# Shoot metabolites of Lotus tenuis var. La Esmeralda under gradual NaCl stress

Lotus tenuis (narrow-leaf birdsfoot trefoil) is a forage legume grown on lowland pastures. Plants in soil were irrigated with nutrient solution whose NaCl concentration was raised from 50 to 100 to 150 mM at 4-day intervals beginning on day 8, and were compared with plants given no salt. Whole shoots were harvested at 32 days and their polar metabolites were profiled by GC-TOF-MS.

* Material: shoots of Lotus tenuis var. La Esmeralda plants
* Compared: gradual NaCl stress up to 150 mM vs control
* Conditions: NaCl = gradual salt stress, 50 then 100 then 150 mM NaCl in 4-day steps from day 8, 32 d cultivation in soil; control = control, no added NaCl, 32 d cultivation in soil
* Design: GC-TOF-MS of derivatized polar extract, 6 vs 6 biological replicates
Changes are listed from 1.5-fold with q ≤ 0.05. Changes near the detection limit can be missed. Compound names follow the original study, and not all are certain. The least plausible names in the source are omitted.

Of 43 compounds tested, 5 were higher and 2 lower in “NaCl” than in “control”.

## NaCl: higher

| Compound | Fold change | Consistent replicates |
| --- | --- | --- |
| Glycerophosphoglycerol | 5.4x | 6/6 |
| Asparagine | 3x | 6/6 |
| Glyceric acid | 2.3x | 6/6 |
| 4-O-Methyl-myo-inositol | 2.2x | 6/6 |
| Sucrose | 1.9x | 6/6 |

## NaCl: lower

| Compound | Fold change | Consistent replicates |
| --- | --- | --- |
| Fumaric acid | 2.6x | 6/6 |
| Citric acid | 2x | 6/6 |

Glycerophosphoglycerol, asparagine, glyceric acid, ononitol (4-O-methyl-myo-inositol) and sucrose rise. Fumaric and citric acid fall.